# Malonylcarnitine

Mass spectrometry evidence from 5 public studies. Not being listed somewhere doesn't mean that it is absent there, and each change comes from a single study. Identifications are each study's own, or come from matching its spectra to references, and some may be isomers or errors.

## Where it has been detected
  semen (Homo sapiens): 1 study
  liver (Mus musculus): 1 study
  stomach (Mus musculus): 1 study
  heart (Mus musculus): 1 study
  longissimus dorsi muscle (Ovis aries): 1 study